## Metabolites identified in pooled human urine under different collection and storage conditions

Midstream urine from healthy adult volunteers was pooled, split into aliquots and held at room temperature or 4 °C, with or without a preservative, for up to 72 hours before freezing, to mimic different collection protocols. The samples were analysed by reversed-phase liquid chromatography with high-resolution Orbitrap mass spectrometry. Compounds were identified by matching accurate mass and retention time against a library of reference standards. Bacteria from the urethra can grow in urine left standing, consuming some compounds and producing others.

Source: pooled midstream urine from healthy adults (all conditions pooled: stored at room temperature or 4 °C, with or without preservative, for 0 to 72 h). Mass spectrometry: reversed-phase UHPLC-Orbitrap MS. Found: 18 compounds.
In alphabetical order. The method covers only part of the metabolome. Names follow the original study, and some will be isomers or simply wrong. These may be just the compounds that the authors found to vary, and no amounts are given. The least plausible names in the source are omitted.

2-Hydroxy-3-methylbutyric acid; 3-Methyl-2-oxovaleric acid; Ascorbic acid; Cholic acid; Creatine; Dimethylguanosine; Glutamine; Hydroxyretinoic acid glucuronide (tentative); Ketoretinoic acid glucuronide (tentative); Methylguanosine; Methylinosine; N4-Acetylcytidine; Orotic acid; Threonic acid 1,4-lactone; Trimethylamine N-oxide; Urobilin; Urobilinogen; Valine.

The list is a small selection of urinary compounds, not a full survey of urine. It mixes amino acids and branched-chain keto and hydroxy acids, modified nucleosides such as methylguanosine, dimethylguanosine and N4-acetylcytidine, the bile acid cholic acid, and the bilirubin breakdown products urobilinogen and urobilin. The two retinoic acid glucuronides are only tentatively identified. All samples are aliquots of two pooled urine collections, one per experiment, so repeat measurements come from the same pools rather than from separate individuals.